== TG 50:0 ==

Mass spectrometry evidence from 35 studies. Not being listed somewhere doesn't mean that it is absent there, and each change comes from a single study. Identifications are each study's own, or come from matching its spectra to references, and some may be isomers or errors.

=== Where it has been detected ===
  blood plasma (Homo sapiens)  7 studies
  blood serum (Homo sapiens)  3 studies
  young adult (Caenorhabditis elegans)  1 study
  seed (Chenopodium album)  1 study
  seed (Chenopodium formosanum)  1 study
  seed (Chenopodium quinoa)  1 study
  peripheral blood mononuclear cells (Homo sapiens)  1 study
  Huh7 cells (Homo sapiens)  1 study
  HEK293T cells (Homo sapiens)  1 study
  skeletal muscle (Homo sapiens)  1 study
  heart left ventricle (Homo sapiens)  1 study
  breast cancer cell lines (Homo sapiens)  1 study
  neuroblastoma PDX-derived organoid cells (Homo sapiens)  1 study
  urine (Homo sapiens)  1 study
  breast milk (Homo sapiens)  1 study
  OVCAR-8 cells (Homo sapiens)  1 study
  monocyte-derived macrophages (Homo sapiens with Mycobacterium tuberculosis)  1 study
  embryonic fibroblasts (Mus musculus)  1 study
  gastrocnemius muscle (Mus musculus)  1 study
  liver (Mus musculus)  1 study
  heart (Mus musculus)  1 study
  brown adipose tissue (Mus musculus)  1 study
  bone marrow-derived megakaryocytes (Mus musculus)  1 study
  ovary (Mytilus edulis)  1 study
  testis (Mytilus edulis)  1 study
  cultured cells (Saccharomyces cerevisiae)  1 study
  leaf (Solanum lycopersicum)  1 study
  fruit pericarp (Solanum lycopersicum)  1 study
  ocean water column (microbial community)  1 study

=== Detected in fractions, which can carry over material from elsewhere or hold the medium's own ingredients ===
  Huh7 cells, Golgi apparatus (Homo sapiens)  1 study
  blood plasma, very-low-density lipoproteins (Homo sapiens)  1 study
  brain, synaptic junctions (Mus musculus)  1 study
  brain, crude synaptosomal fraction (Rattus norvegicus)  1 study
  brain, synaptosomes (Rattus norvegicus)  1 study
  brain, synaptic junctions (Rattus norvegicus)  1 study

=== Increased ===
  day 7 thrombopoietin culture vs freshly isolated day 0 [megakaryocytes from bone marrow of C57BL/6J mice]: 4.1-fold (n=3)